## Phospholipid differences between purified synaptosomes and the crude synaptosomal fraction of rat brain

Synaptosomes were purified by density gradient from the crude synaptosomal pellet (P2) of Wistar rat brain. The crude pellet also contains myelin, mitochondria and other membranes. Glycerophospholipids in both fractions were measured by direct-infusion mass spectrometry in negative ion mode. The comparison shows which lipids are depleted or enriched when nerve terminals are purified away from other membranes.

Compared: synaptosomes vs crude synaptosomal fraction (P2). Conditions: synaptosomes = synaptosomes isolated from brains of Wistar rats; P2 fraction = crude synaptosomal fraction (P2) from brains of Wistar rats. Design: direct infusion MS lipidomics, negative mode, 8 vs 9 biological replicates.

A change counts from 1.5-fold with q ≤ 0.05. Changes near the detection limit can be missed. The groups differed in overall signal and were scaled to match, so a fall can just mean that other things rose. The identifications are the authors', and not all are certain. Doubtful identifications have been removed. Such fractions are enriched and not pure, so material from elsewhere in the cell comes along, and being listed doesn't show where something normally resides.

Of 57 compounds compared, 3 were higher and 12 lower in “synaptosomes” than in “P2 fraction”.

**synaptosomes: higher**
LPC 20:4: 2.2x; LPC 22:6: 1.8x; PS 16:0_22:6: 1.6x.

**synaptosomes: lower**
PA 18:0_18:1: 21x; PA 16:0_18:1: 9.8x; PA 18:0_20:4: 6.1x; PS 18:0_18:1: 5.1x; PS 18:0_20:4: 3.2x; LPE 18:1: 2.9x; PE 18:1_22:6: 2.5x; PE 18:0_18:2: 2x; PE 18:0_18:1: 1.8x; PC 18:0_18:1: 1.7x; PC 18:0_18:2: 1.6x; PE 16:0_18:2: 1.6x.

The largest decreases in synaptosomes are phosphatidic acid species and oleate- or stearate-containing PS and PE. These lipids are likely contributed by myelin and other non-synaptic membranes in the crude fraction. The modest rise in polyunsaturated lysophosphatidylcholines could reflect phospholipase activity during the longer purification rather than synaptic enrichment.